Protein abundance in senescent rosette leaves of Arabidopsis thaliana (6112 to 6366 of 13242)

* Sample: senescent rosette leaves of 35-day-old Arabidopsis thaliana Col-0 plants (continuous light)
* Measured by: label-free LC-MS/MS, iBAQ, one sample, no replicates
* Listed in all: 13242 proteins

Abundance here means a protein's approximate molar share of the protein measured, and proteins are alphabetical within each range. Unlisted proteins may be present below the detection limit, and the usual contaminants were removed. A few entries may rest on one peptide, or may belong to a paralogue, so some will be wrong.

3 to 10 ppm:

| Gene name | Description |
| --- | --- |
| AAP2 | Amino acid permease 2 |
| AAP6 | Amino acid permease 6 |
| ABCB20 | ABC transporter B family member 20 |
| ABCG12 | ABC transporter G family member 12 |
| ABCG40 | ABC transporter G family member 40 |
| ACA9 | Calcium-transporting ATPase 9, plasma membrane-type |
| ACLA-1 | ATP-citrate synthase alpha chain protein 1 |
| AIPP3 | ASI1-immunoprecipitated protein 3 |
| APC2 | Calcium-dependent mitochondrial ATP-magnesium/phosphate carrier protein 2 |
| APR2 | 5'-adenylylsulfate reductase 2, chloroplastic |
| ARAC1 | Rac-like GTP-binding protein ARAC1 |
| ARAD1 | Probable arabinosyltransferase ARAD1 |
| ARID3 | AT-rich interactive domain-containing protein 3 |
| ARL2 | ADP-ribosylation factor-like protein 2 |
| ARP | DNA-(apurinic or apyrimidinic site) endonuclease, chloroplastic |
| ARP3 | Actin-related protein 3 |
| At1g01180 | S-adenosyl-L-methionine-dependent methyltransferases superfamily protein |
| At1g02770 | UPF0725 protein At1g02770 |
| At1g03210 | Uncharacterized protein |
| At1g03370 | C2 and GRAM domain-containing protein At1g03370 |
| At1g08050 | T6D22.13 |
| At1g09910 | rhamnogalacturonan endolyase |
| At1g10865 | Cytochrome C oxidase assembly factor |
| At1g11300 | G-type lectin S-receptor-like serine/threonine-protein kinase At1g11300 |
| At1g11330 | G-type lectin S-receptor-like serine/threonine-protein kinase At1g11330 |
| At1g11440 | At1g11440 |
| At1g13520 | (thale cress) hypothetical protein |
| At1g13820 | Alpha/beta-Hydrolases superfamily protein |
| At1g16700 | NADH dehydrogenase [ubiquinone] iron-sulfur protein 8-B, mitochondrial |
| At1g21370 | (thale cress) hypothetical protein |
| At1g23950 | UPF0725 protein At1g23950 |
| At1g28500 | Putative UPF0725 protein At1g28500 |
| At1g29850 | Uncharacterized protein |
| At1g31550 | GDSL esterase/lipase At1g31550 |
| AT1G33330 |  |
| At1g44960 | SNARE associated Golgi protein family |
| At1g47970 | At1g47970 |
| At1g53440 | Probable LRR receptor-like serine/threonine-protein kinase At1g53440 |
| At1g55840 | At1g55840/F14J16_2 |
| At1g56145 | non-specific serine/threonine protein kinase |
| At1g56630 | Fungal lipase-type domain-containing protein |
| At1g63310 | Uncharacterized protein At1g63310 |
| AT1G65190 |  |
| At1g65280 | DNAJ heat shock N-terminal domain-containing protein |
| At1g68650 | GDT1-like protein 5 |
| At1g74780 | Uncharacterized protein At1g74780 |
| At1g75130 | Putative cytochrome P450 |
| At1g79080 | Pentatricopeptide repeat-containing protein At1g79080, chloroplastic |
| At2g01870 | At2g01870 |
| At2g03430 | Putative ankyrin |
| At2g04865 | Protein MAIN-LIKE 2 |
| At2g16930 | 50S ribosomal protein L27 |
| At2g25670 | (thale cress) hypothetical protein |
| At2g31740 | S-adenosyl-L-methionine-dependent methyltransferases superfamily protein |
| At2g32030 | Acyl-CoA N-acyltransferases (NAT) superfamily protein |
| At2g35800 | EF-hand domain-containing protein |
| At2g37230 | Large ribosomal subunit protein mL102 (rPPR5) |
| At2g43235 | Phosphoribosylformylglycinamidine synthase |
| At2g43240 | CMP-sialic acid transporter 2 |
| At2g44360 | Ecotropic viral integration site protein |
| At2g44540 | Endoglucanase 12 |
| At2g44970 | Uncharacterized protein At2g44970 |
| At2g47060 | Probable receptor-like protein kinase At2g47060 |
| At3g08680 | Probable inactive receptor kinase At3g08680 |
| At3g09800 | Coatomer subunit zeta-2 |
| At3g10530 | BING4 C-terminal domain-containing protein |
| AT3G10630 | Glycosyltransferase |
| At3g12650 | Transmembrane protein |
| AT3G12915 |  |
| At3g13150 | Pentatricopeptide repeat-containing protein At3g13150 |
| At3g14090 | Exocyst subunit Exo70 family protein |
| At3g20800 | Cell differentiation protein RCD1 homolog |
| At3g23310 | non-specific serine/threonine protein kinase |
| At3g23900 | RNA recognition motif (RRM)-containing protein |
| At3g24180 | Non-lysosomal glucosylceramidase |
| At3g28670 | At3g28670 |
| At3g46630 | Uncharacterized protein |
| At3g53650 | Histone H2B.8 |
| At3g54970 | D-aminoacid aminotransferase-like PLP-dependent enzymes superfamily protein |
| At3g56210 | ARM repeat superfamily protein |
| AT3G58110 |  |
| At3g59630 | 2-(3-amino-3-carboxypropyl)histidine synthase subunit 2 |
| At3g60910 | S-adenosyl-L-methionine-dependent methyltransferases superfamily protein |
| At3g62140 | FAM192A/Fyv6 N-terminal domain-containing protein |
| AT4G02720 |  |
| At4g03130 | BRCT domain-containing DNA repair protein |
| At4g13110 | Uncharacterized protein At4g13110 |
| At4g15420 | Ubiquitin fusion degradation UFD1 family protein |
| At4g17070 | PPIase cyclophilin-type domain-containing protein |
| At4g20330 | Transcription initiation factor IIE subunit beta |
| At4g24430 | Rhamnogalacturonate lyase family protein |
| At4g27270 | Probable NAD(P)H dehydrogenase (quinone) FQR1-like 1 |
| At4g28820 | At4g28820 |
| At4g29690 | At4g29690 |
| At4g31170 | non-specific serine/threonine protein kinase |
| At4g31570 | Nucleoporin |
| At4g36840 | Uncharacterized protein At4g36840 |
| At4g39670 | ACD11 homolog protein |
| At5g01350 | (thale cress) hypothetical protein |
| At5g05400 | Putative disease resistance protein At5g05400 |
| At5g13310 | (thale cress) hypothetical protein |
| At5g14710 | (thale cress) hypothetical protein |
| At5g15610 | Uncharacterized protein At5g15610 |
| At5g16060 | COX assembly mitochondrial protein |
| At5g16930 | AAA+ ATPase domain-containing protein |
| AT5G17910 |  |
| At5g23590 | (thale cress) hypothetical protein |
| At5g24840 | tRNA (guanine-N(7)-)-methyltransferase |
| At5g28010 | Polyketide cyclase/dehydrase and lipid transport superfamily protein |
| AT5G35690 |  |
| At5g36290 | GDT1-like protein 3 |
| At5g39090 | Uncharacterized protein |
| At5g44710 | Small ribosomal subunit protein mS33 |
| At5g46230 | Uncharacterized protein At5g46230 |
| At5g49530 | SIN-like family protein |
| At5g51130 | Probable RNA methyltransferase At5g51130 |
| At5g53970 | Probable aminotransferase TAT2 |
| At5g62290 | Chloride conductance regulatory protein ICln |
| At5g66810 | CTLH domain-containing protein |
| At5g67610 | Transmembrane protein (DUF2215) |
| ATG4B | Cysteine protease ATG4b |
| ATG8H | Autophagy-related protein 8h |
| ATMAP4K |  |
| ATRPAC42 |  |
| AVT6C | Amino acid transporter AVT6C |
| AZG1 | Adenine/guanine permease AZG1 |
| B'DELTA | Serine/threonine protein phosphatase 2A 55 kDa regulatory subunit B' delta isoform |
| B'ETA | Serine/threonine protein phosphatase 2A 59 kDa regulatory subunit B' eta isoform |
| B'KAPPA | Serine/threonine protein phosphatase 2A 57 kDa regulatory subunit B' kappa isoform |
| BIG1 | Brefeldin A-inhibited guanine nucleotide-exchange protein 1 |
| BPM2 | BTB/POZ and MATH domain-containing protein 2 |
| CBSDUFCH2 | DUF21 domain-containing protein At1g55930, chloroplastic |
| CDA6 | Cytidine deaminase 6 |
| CGR3 | Probable pectin methylesterase CGR3 |
| CIPK25 | CBL-interacting serine/threonine-protein kinase 25 |
| CKA1 | Casein kinase II subunit alpha-1 |
| CKL11 | Casein kinase 1-like protein 11 |
| CKL12 | Casein kinase 1-like protein 12 |
| CKS2 | Cyclin-dependent kinases regulatory subunit 2 |
| CLASP | CLIP-associated protein |
| COB | Protein COBRA |
| COX19-2 |  |
| CPK12 | Calcium-dependent protein kinase 12 |
| CPK28 | Calcium-dependent protein kinase 28 |
| CPK4 | Calcium-dependent protein kinase 4 |
| CPK9 | Calcium-dependent protein kinase 9 |
| CRPK1 | Cold-responsive protein kinase 1 |
| CRWN2 | Protein CROWDED NUCLEI 2 |
| DOT2 | SART-1 family protein DOT2 |
| DOX2 | Alpha-dioxygenase 2 |
| DUR3 | Urea-proton symporter DUR3 |
| ECI3 | Enoyl-CoA delta isomerase 3 |
| ENY | Zinc finger protein ENHYDROUS |
| EXO70B1 | Exocyst complex component EXO70B1 |
| EXO84C | Exocyst complex component EXO84C |
| EYA | Protein phosphatase EYA |
| FEY | Dehydrogenase/reductase SDR family member FEY |
| FH | Frataxin, mitochondrial |
| FLA12 | Fasciclin-like arabinogalactan protein 12 |
| FMOGS-OX4 | Flavin-containing monooxygenase FMO GS-OX4 |
| FSD3 | Superoxide dismutase [Fe] 3, chloroplastic |
| FTA | Protein farnesyltransferase/geranylgeranyltransferase type-1 subunit alpha |
| FTCD-L | Formiminotransferase cyclodeaminase-like protein |
| FTSH10 | ATP-dependent zinc metalloprotease FTSH 10, mitochondrial |
| GAUT1 | Polygalacturonate 4-alpha-galacturonosyltransferase |
| GLUTRBP | Glutamyl-tRNA reductase-binding protein, chloroplastic |
| GPL1 | GLABROUS1 enhancer-binding protein-like 1 |
| GPT2 | Glucose-6-phosphate/phosphate translocator 2, chloroplastic |
| GRP3 | Glycine-rich protein 3 |
| GRXC3 | Glutaredoxin-C3 |
| GTS1 | WD repeat-containing protein GTS1 |
| HXK3 | Hexokinase-3 |
| INH3 | Protein phosphatase 1 regulatory subunit INH3 |
| INT2 | Probable inositol transporter 2 |
| JAL16 | Jacalin-related lectin 16 |
| JMJ14 | Lysine-specific demethylase JMJ14 |
| LAC5 | Laccase-5 |
| LCB2a | Long chain base biosynthesis protein 2a |
| LTPG7 | Non-specific lipid transfer protein GPI-anchored 7 |
| LYK5 | Protein LYK5 |
| MAMYB | Transcription factor MAMYB |
| MAP1C | Methionine aminopeptidase 1C, chloroplastic/mitochondrial |
| MBD6 | Methyl-CpG-binding domain-containing protein 6 |
| MEBL | Membrane protein of ER body-like protein |
| MKK3 | Mitogen-activated protein kinase kinase 3 |
| MSL10 | Mechanosensitive ion channel protein 10 |
| MTR4 | DExH-box ATP-dependent RNA helicase DExH9 |
| MYOB1 | Myosin-binding protein 1 |
| NAA25 | N-terminal acetyltransferase B complex auxiliary subunit NAA25 |
| NFD3 | Small ribosomal subunit protein uS11m |
| NPF6.3 | Protein NRT1/ PTR FAMILY 6.3 |
| NRPB10 | DNA-directed RNA polymerases II, IV and V subunit 10 |
| NUP107 | Nuclear pore complex protein NUP107 |
| NUP133 | Nuclear pore complex protein NUP133 |
| NUP43 | Nuclear pore complex protein NUP43 |
| NUP96 | Nuclear pore complex protein NUP96 |
| OM64 | Outer envelope protein 64, mitochondrial |
| PAH2 | Phosphatidate phosphatase PAH2 |
| PAO3 | Polyamine oxidase 3 |
| PAPS1 | Nuclear poly(A) polymerase 1 |
| PAT14 | Probable protein S-acyltransferase 14 |
| PCR5 | Protein PLANT CADMIUM RESISTANCE 5 |
| PKL | CHD3-type chromatin-remodeling factor PICKLE |
| PLDGAMMA3 | Phospholipase D gamma 3 |
| PME41 | Probable pectinesterase/pectinesterase inhibitor 41 |
| PME64 | Probable pectinesterase/pectinesterase inhibitor 64 |
| PMP22 | Peroxisomal membrane protein PMP22 |
| PNC2 | Peroxisomal adenine nucleotide carrier 2 |
| POSF21 | Probable transcription factor PosF21 |
| PROT2 | Proline transporter 2 |
| PTAC12 | Protein PLASTID TRANSCRIPTIONALLY ACTIVE 12, chloroplastic |
| PTAC6 | PLASTID TRANSCRIPTIONALLY ACTIVE protein 6, chloroplastic |
| PUB44 | U-box domain-containing protein 44 |
| PUP11 | Probable purine permease 11 |
| PUP18 | Probable purine permease 18 |
| RBL4 | RHOMBOID-like protein 4 |
| RBP47C | Polyadenylate-binding protein RBP47C |
| RFC1 | Replication factor C subunit 1 |
| RING1A | Putative E3 ubiquitin-protein ligase RING1a |
| RPN3B | 26S proteasome non-ATPase regulatory subunit 3 homolog B |
| rpoB | DNA-directed RNA polymerase subunit beta |
| rpoC1 | DNA-directed RNA polymerase subunit beta' |
| RPP2D | Large ribosomal subunit protein P2w |
| RPP5 | Disease resistance protein RPP5 |
| RPS7 | Small ribosomal subunit protein uS7m |
| SAC6 | Phosphoinositide phosphatase SAC6 |
| SBT2.3 | Subtilisin-like protease SBT2.3 |
| SCPL47 | Serine carboxypeptidase-like 47 |
| SCYL2B | SCY1-like protein 2 B |
| SGR6 | Protein SHOOT GRAVITROPISM 6 |
| SKIP22 | F-box protein SKIP22 |
| SMT3 | 24-methylenesterol C-methyltransferase 3 |
| SUC1 | Sucrose transport protein SUC1 |
| SWEETIE | Protein SWEETIE |
| TATC | Sec-independent protein translocase protein TATC, chloroplastic |
| TCP13 | Transcription factor TCP13 |
| TCX5 | Protein tesmin/TSO1-like CXC 5 |
| THO3 | THO complex subunit 3 |
| THO5B | THO complex subunit 5B |
| TIP4-1 | Aquaporin TIP4-1 |
| TOP1A | DNA topoisomerase 1 alpha |
| TPPG | Probable trehalose-phosphate phosphatase G |
| TPS11 | Probable alpha,alpha-trehalose-phosphate synthase [UDP-forming] 11 |
| UBC18 | Probable ubiquitin-conjugating enzyme E2 18 |
| UBP10 | Ubiquitin carboxyl-terminal hydrolase 10 |
| UGT71B6 | UDP-glycosyltransferase 71B6 |
| UGT79B8 | UDP-glycosyltransferase 79B8 |
| UKL1 | Uridine/cytidine kinase UKL1, chloroplastic |
| ULP1D | Ubiquitin-like-specific protease 1D |
| UPL1 | E3 ubiquitin-protein ligase UPL1 |
| WRKY25 | Probable WRKY transcription factor 25 |
| XBAT35 | Putative E3 ubiquitin-protein ligase XBAT35 |
| XI-1 | Myosin-5 |
| YAO | U3 snoRNP-associated protein-like YAO |
| YLS8 | Thioredoxin-like protein YLS8 |